# Leaf metabolite changes in susceptible potato cultivar Favorita 96 hours after Phytophthora infestans inoculation

Leaves of the late-blight-susceptible potato (Solanum tuberosum) cultivar Favorita were compared 96 hours after spray inoculation with Phytophthora infestans zoospores against leaves taken before inoculation. In this compatible interaction the oomycete colonizes the leaf and the tissue becomes necrotic. Metabolites were surveyed by untargeted reverse-phase liquid chromatography-mass spectrometry.

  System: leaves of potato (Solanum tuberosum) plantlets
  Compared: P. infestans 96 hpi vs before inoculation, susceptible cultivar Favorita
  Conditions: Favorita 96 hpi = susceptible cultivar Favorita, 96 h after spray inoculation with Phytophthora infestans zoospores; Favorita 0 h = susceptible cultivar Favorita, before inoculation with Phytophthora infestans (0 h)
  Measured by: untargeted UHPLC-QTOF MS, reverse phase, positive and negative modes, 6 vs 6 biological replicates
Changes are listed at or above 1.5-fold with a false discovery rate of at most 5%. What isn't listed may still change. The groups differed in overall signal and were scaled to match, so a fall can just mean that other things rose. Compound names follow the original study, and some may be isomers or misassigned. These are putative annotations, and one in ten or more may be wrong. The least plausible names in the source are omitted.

Of 66 compounds compared, 28 were higher and 13 lower in “Favorita 96 hpi” than in “Favorita 0 h”.

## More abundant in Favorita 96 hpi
{"name": "Indole-3-acetyl-aspartic acid", "fold change": "470-fold", "replicates agreeing": "6/6", "q": "4e-13"}
{"name": "Xanthosine", "fold change": "25-fold", "replicates agreeing": "6/6", "q": "2e-07"}
{"name": "Glyceric acid", "fold change": "25-fold", "replicates agreeing": "6/6", "q": "3e-05"}
{"name": "N-trans-Feruloyloctopamine", "fold change": "16-fold", "replicates agreeing": "6/6", "q": "4e-07"}
{"name": "LPE 18:0", "fold change": "14-fold", "replicates agreeing": "6/6", "q": "1e-05"}
{"name": "LPC 18:0", "fold change": "12-fold", "replicates agreeing": "6/6", "q": 0.0001}
{"name": "PC 16:1_18:2", "fold change": "8.5-fold", "replicates agreeing": "6/6", "q": 0.005}
{"name": "Inosine", "fold change": "8.3-fold", "replicates agreeing": "6/6", "q": 0.0001}
{"name": "LPC 18:3", "fold change": "7.6-fold", "replicates agreeing": "6/6", "q": "5e-06"}
{"name": "Ferulic acid", "fold change": "6.9-fold", "replicates agreeing": "6/6", "q": "9e-06"}
{"name": "Pipecolic acid", "fold change": "6.5-fold", "replicates agreeing": "6/6", "q": "2e-05"}
{"name": "Proline", "fold change": "5.8-fold", "replicates agreeing": "6/6", "q": "1e-06"}
{"name": "LPE 16:0", "fold change": "5.5-fold", "replicates agreeing": "6/6", "q": "5e-06"}
{"name": "Glu-Ala", "fold change": "5.4-fold", "replicates agreeing": "6/6", "q": 0.0007}
{"name": "Histidine", "fold change": "5.2-fold", "replicates agreeing": "6/6", "q": 0.0001}
{"name": "MG 18:1", "fold change": "4.7-fold", "replicates agreeing": "6/6", "q": "7e-05"}
{"name": "LPE 18:3", "fold change": "2.9-fold", "replicates agreeing": "6/6", "q": 0.0001}
{"name": "Sucrose", "fold change": "2.8-fold", "replicates agreeing": "6/6", "q": 0.04}
{"name": "LPC 18:2", "fold change": "2.7-fold", "replicates agreeing": "6/6", "q": 0.002}
{"name": "Pantothenic acid", "fold change": "2.5-fold", "replicates agreeing": "6/6", "q": "4e-05"}
{"name": "MG 16:0", "fold change": "2.5-fold", "replicates agreeing": "6/6", "q": 0.003}
{"name": "Feruloyl hexose", "fold change": "2.4-fold", "replicates agreeing": "6/6", "q": 0.003}
{"name": "Chlorogenic acid", "fold change": "2.2-fold", "replicates agreeing": "5/6", "q": 0.02}
{"name": "Glutathione disulfide", "fold change": "2.1-fold", "replicates agreeing": "6/6", "q": 0.01}
{"name": "LPC 18:1", "fold change": "1.9-fold", "replicates agreeing": "6/6", "q": 0.02}
{"name": "LPE 18:2", "fold change": "1.7-fold", "replicates agreeing": "6/6", "q": 0.02}
{"name": "LPC 16:0", "fold change": "1.7-fold", "replicates agreeing": "6/6", "q": 0.005}
{"name": "Succinic acid", "fold change": "1.6-fold", "replicates agreeing": "6/6", "q": 0.03}

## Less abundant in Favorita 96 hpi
{"molecule": "Ile-Ile", "fold change": "35-fold", "replicates agreeing": "6/6", "q": "1e-05"}
{"molecule": "Ile-Leu", "fold change": "20-fold", "replicates agreeing": "6/6", "q": 0.0001}
{"molecule": "Asn-Ile", "fold change": "8.3-fold", "replicates agreeing": "6/6", "q": "1e-05"}
{"molecule": "Galactosylglycerol", "fold change": "7.2-fold", "replicates agreeing": "6/6", "q": "2e-07"}
{"molecule": "GDP", "fold change": "3.7-fold", "replicates agreeing": "6/6", "q": 0.0001}
{"molecule": "Ala-Leu", "fold change": "2.9-fold", "replicates agreeing": "6/6", "q": "8e-06"}
{"molecule": "UDP-galactose", "fold change": "2.6-fold", "replicates agreeing": "6/6", "q": 0.0002}
{"molecule": "Abscisic acid", "fold change": "2.5-fold", "replicates agreeing": "6/6", "q": "4e-05"}
{"molecule": "Asp-Phe", "fold change": "2.4-fold", "replicates agreeing": "6/6", "q": "6e-06"}
{"molecule": "Aspartic acid", "fold change": "2.3-fold", "replicates agreeing": "6/6", "q": "5e-06"}
{"molecule": "Phenylalanine", "fold change": "2.2-fold", "replicates agreeing": "6/6", "q": "1e-05"}
{"molecule": "Glucose 6-phosphate", "fold change": "2.1-fold", "replicates agreeing": "6/6", "q": 0.0001}
{"molecule": "alpha-Solanine", "fold change": "1.9-fold", "replicates agreeing": "6/6", "q": "5e-06"}

Indole-3-acetyl-aspartic acid, a conjugate of the hormone auxin, shows the largest rise, and many lysophosphatidylcholines and lysophosphatidylethanolamines rise as well, consistent with membrane lipid breakdown. Pipecolic acid, which is linked to systemic defence signalling, and proline also increase, while dipeptides such as Ile-Ile, Ile-Leu and Asn-Ile fall. Infected leaves contain oomycete biomass and dying tissue, so some changes may come from the pathogen and not the plant.